## Metabolite levels in rat NRK-49F kidney fibroblasts across Pfkfb3 knockdown and TGFβ1 treatment

PFKFB3 makes fructose-2,6-bisphosphate, a potent activator of phosphofructokinase-1, and thereby drives glycolytic flux. Rat NRK-49F renal interstitial fibroblasts were transfected with control or Pfkfb3 siRNA for 48 hours and then treated with vehicle or 10 ng/mL TGFβ1 for 24 hours. TGFβ1 is the main cytokine that turns fibroblasts into matrix-producing myofibroblasts. Water-soluble metabolites were measured with a targeted LC-MS/MS panel.

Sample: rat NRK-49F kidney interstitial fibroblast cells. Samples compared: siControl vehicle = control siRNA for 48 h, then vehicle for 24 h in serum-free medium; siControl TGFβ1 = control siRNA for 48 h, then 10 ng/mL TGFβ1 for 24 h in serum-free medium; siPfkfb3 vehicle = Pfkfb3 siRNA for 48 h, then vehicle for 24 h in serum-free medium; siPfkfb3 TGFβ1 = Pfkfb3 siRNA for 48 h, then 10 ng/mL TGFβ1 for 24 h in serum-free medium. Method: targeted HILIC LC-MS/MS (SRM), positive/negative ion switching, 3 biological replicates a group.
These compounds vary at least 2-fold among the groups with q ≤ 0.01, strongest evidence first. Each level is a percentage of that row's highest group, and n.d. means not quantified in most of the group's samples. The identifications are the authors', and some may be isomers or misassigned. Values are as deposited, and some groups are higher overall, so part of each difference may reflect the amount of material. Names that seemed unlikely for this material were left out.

Name	siControl vehicle	siControl TGFβ1	siPfkfb3 vehicle	siPfkfb3 TGFβ1
Dihydroxyacetone phosphate	10	100	29	92
Glyceraldehyde 3-phosphate	10	100	30	92
3-Phosphoglyceric acid	10	87	44	100
Fructose 6-phosphate	18	100	36	82
Ribose phosphate	19	100	45	86
Phosphoenolpyruvic acid	17	98	40	100
Carbamoylaspartic acid	26	84	29	100
Betaine	89	34	100	31
Hydroxyproline	26	67	45	100
NAD+	32	100	93	83
myo-Inositol	83	44	100	51

Glycolytic intermediates (fructose 6-phosphate, dihydroxyacetone phosphate, glyceraldehyde 3-phosphate, 3-phosphoglycerate, phosphoenolpyruvate) and ribose phosphate are highest in the two TGFβ1-treated groups. The Pfkfb3-knockdown cells reach levels close to those of control-siRNA cells after TGFβ1. Hydroxyproline, a collagen-derived amino acid, also rises with TGFβ1, while the osmolytes betaine and myo-inositol are lower in both TGFβ1 groups.